Lipids detected in kidneys of female C57BL/6J mice fed standard chow, positive and negative ion modes combined

Kidneys were taken from 8-month-old female C57BL/6J mice on standard laboratory chow (CE-2), the normal-diet reference in a study of high-fat diet, cholesterol esterification and chronic kidney inflammation. Lipids were extracted in a single phase and profiled by untargeted reverse-phase LC-MS/MS in both ion modes. Positive mode adds neutral lipids such as triacylglycerols and cholesteryl esters, as well as acylcarnitines, to the membrane phospholipids and sphingolipids.

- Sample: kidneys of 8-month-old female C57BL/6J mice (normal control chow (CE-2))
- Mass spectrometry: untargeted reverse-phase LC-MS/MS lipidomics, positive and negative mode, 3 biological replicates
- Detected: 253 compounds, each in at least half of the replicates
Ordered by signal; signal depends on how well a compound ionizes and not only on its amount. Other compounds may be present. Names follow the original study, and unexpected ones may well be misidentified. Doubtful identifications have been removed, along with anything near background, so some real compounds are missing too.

1. SM 18:1;2O/24:0
2. PE 18:0_20:4
3. PI 18:0_20:4
4. PC 16:0_22:6
5. SM 18:2;2O/24:0
6. Palmitic acid
7. Stearic acid
8. PC 16:0_16:0
9. PE 18:1_20:4
10. Cer 18:1;O2/24:0
11. TG 16:0_18:1_18:2
12. PC 16:0_18:1
13. PC 16:0_18:2
14. TG 16:0_16:1_18:1
15. FA 18:1
16. PC 16:0_20:4
17. PS 18:0_20:4
18. LPC 16:0
19. PE P-16:0_20:4
20. TG 16:0_18:1_18:1
21. PC O-16:0_22:6
22. PE 16:0_22:6
23. SM 18:1;2O/22:0
24. PC 18:0_20:4
25. TG 16:0_16:0_18:1
26. PE O-18:1_22:6
27. PG 16:0_18:1
28. SM 18:1;2O/23:0
29. TG 16:0_18:2_18:2
30. PS 16:0_20:4
31. TG 18:1_18:1_18:2
32. PC 18:0_18:2
33. PE P-18:0_20:4
34. PC 18:0_22:6
35. LPC 18:0
36. PE O-16:1_22:6
37. PI 16:0_22:6
38. PE 18:0_22:6
39. SM 18:2;2O/16:0
40. PI 16:0_20:4
41. PI 18:0_22:6
42. TG 18:1_18:2_18:2
43. TG 18:0_18:1_18:2
44. PE 18:1_22:6
45. PS 18:0_22:6
46. PE P-18:1_22:6
47. TG 16:0_16:0_22:6
48. PC 18:0_18:1
49. PS 16:0_22:6
50. BMP 22:6_22:6
51. TG 16:0_18:2_22:6
52. PI 18:0_20:3
53. TG 16:0_16:1_18:2
54. Coenzyme Q9
55. FA 22:6
56. CE 18:2
57. PE 18:0_18:2
58. PC 18:1_18:2
59. TG 16:0_18:1_22:6
60. PE P-18:1_20:4
61. PE 18:1_18:2
62. PC 18:1_20:4
63. FA 20:4
64. Cer 18:1;O2/22:0
65. PS 18:1_20:4
66. CAR 16:0
67. FA 18:2
68. Cer 18:1;O2/16:0
69. PC O-18:1_22:6
70. PC 16:0_18:0
71. TG 14:0_16:0_18:1
72. PC 16:0_20:3
73. TG 16:0_22:6_22:6
74. PC 16:0_20:5
75. PE 18:0_20:5
76. TG 16:0_18:0_18:1
77. PC 18:2_20:4
78. PI 18:1_20:4
79. PS 18:0_18:2
80. PE 16:0_18:2
81. PC 18:2_18:2
82. PC 18:0_20:3
83. SM 18:2;2O/24:1
84. CE 20:4
85. PE 18:0_18:1
86. CAR 18:1
87. LPE 18:0
88. TG 14:0_16:0_18:2
89. PC 18:1_18:1
90. PE 16:0_18:1
91. CAR 18:0
92. PS 16:0_18:1
93. TG 18:0_18:1_18:1
94. DG 18:0_20:4
95. SM 18:2;2O/22:0
96. TG 18:1_18:2_22:6
97. CAR 18:2
98. PI 18:0_18:2
99. PC 18:0_20:5
100. PC 16:0_16:1
101. LPE 20:4
102. PC O-18:1_16:0
103. TG 16:0_18:1_20:4
104. SM 18:1;2O/20:0
105. TG 16:0_18:2_20:4
106. PE 16:0_20:5
107. LPI 18:0
108. LPE 16:0
109. TG 18:0_18:2_22:6
110. TG 16:0_18:2_22:5
111. Myristic acid
112. PS 18:0_20:3
113. CE 18:1
114. TG 16:0_20:4_22:6
115. CE 22:6
116. PE 18:0_20:3
117. PC 18:1_22:6
118. PC O-16:1_20:4
119. TG 16:0_16:1_22:6
120. Cholesterol
121. LPC 18:2
122. TG 16:0_18:1_22:5
123. TG 16:0_16:0_18:0
124. PG 16:0_18:2
125. HexCer 18:1;O2/24:0
126. TG 18:2_18:2_22:6
127. DG 16:0_22:6
128. LPC 18:1
129. TG 18:1_20:4_22:6
130. PS 16:0_18:2
131. PE 18:1_18:1
132. PS 18:0_22:5
133. CAR 14:0
134. PE 18:0_22:5
135. TG 16:0_16:0_20:4
136. PC O-18:0_22:6
137. LPE 18:1
138. DG 18:0_22:6
139. Heptadecanoic acid
140. PC O-16:0_20:4
141. LPE 22:6
142. TG 18:0_18:1_20:4
143. DG 16:0_16:0
144. DG 16:0_18:1
145. PC 18:1_20:3
146. TG 14:0_16:0_16:0
147. PE P-16:0_18:2
148. FA 20:3
149. TG 18:0_18:1_22:6
150. PE 18:2_18:2
151. Arachidic acid
152. CAR 16:1
153. FA 20:5
154. FA 16:1
155. PE P-18:0_18:2
156. PE P-16:0_22:4
157. TG 18:1_18:2_22:5
158. Lignoceric acid
159. PE 18:0_22:4
160. TG 18:0_20:4_22:6
161. MG 18:0
162. Cer 18:0;O2/24:0
163. PC 18:0_20:2
164. LPC O-16:0
165. FA 20:1
166. BMP 18:1_22:6
167. TG 14:0_16:0_16:1
168. DG 16:0_18:2
169. TG 18:1_18:1_22:5
170. PC O-18:1_20:4
171. LPS 18:0
172. TG 18:1_22:6_22:6
173. TG 16:1_18:2_22:6
174. DG 18:0_18:2
175. LPI 20:4
176. PE 16:1_20:4
177. LPC 22:6
178. FA 22:5
179. CE 16:1
180. TG 18:0_18:0_18:1
181. Cer 18:1;O2/20:0
182. PC O-16:0_16:0
183. PS 18:0_22:4
184. PE P-18:1_18:1
185. DG 16:0_20:4
186. DG 16:0_18:0
187. PC 16:0_18:3
188. LPC 20:4
189. DG 18:0_18:1
190. HexCer 18:1;O2/22:0
191. Pentadecanoic acid
192. CE 16:0
193. Behenic acid
194. Cer 18:0;O2/16:0
195. DG 18:1_18:1
196. PC O-16:1_22:6
197. PC O-16:0_18:2
198. TG 18:0_18:1_22:5
199. PE 16:0_16:0
200. PE P-18:0_22:4
201. PI 18:0_18:1
202. FA 18:3
203. PE 16:0_18:0
204. LPC 17:0
205. PC 14:0_18:2
206. LPE 18:2
207. LPI 16:0
208. PC O-16:1_18:1
209. DG 18:1_18:2
210. PC 16:1_20:4
211. CAR 14:1
212. CE 20:3
213. FA 20:2
214. PC O-16:1_18:2
215. PE 18:0_20:2
216. PC 16:1_18:2
217. AMP
218. Cer 18:1;O2/18:0
219. CAR 12:0
220. HexCer 18:1;O2/23:0
221. PC O-18:1_18:2
222. LPC O-18:1
223. PC O-18:0_20:4
224. MG 16:0
225. FA 22:4
226. PC O-18:0_16:0
227. BMP 18:1_18:2
228. PI 18:0_22:4
229. PI 18:0_22:5
230. CAR 8:0
231. PE 16:1_18:2
232. DG 18:2_18:2
233. LPC O-18:0
234. PA 16:0_22:6
235. DG 16:0_16:1
236. PC 18:0_22:5
237. PC O-18:1_18:1
238. IMP
239. LPC 16:1
240. CAR 10:0
241. PE 16:0_16:1
242. PE 18:1_22:5
243. LPI 18:1
244. LPC 20:5
245. LPI 18:2
246. BMP 18:1_18:1
247. LPC 15:0
248. HexCer 18:1;O2/16:0
249. PA 16:0_18:2
250. DLCL 18:2_18:2
251. LPE 16:1
252. PA 16:0_20:4
253. LPE 22:4

Very-long-chain sphingomyelin (SM 18:1;2O/24:0) and phospholipids carrying arachidonate or docosahexaenoate lead the list, and triacylglycerols containing palmitate, oleate and linoleate are prominent. Coenzyme Q9, the main ubiquinone of mice, and several cholesteryl esters and acylcarnitines are detected. Whole kidney contains blood, so plasma lipoproteins contribute some of the neutral lipids.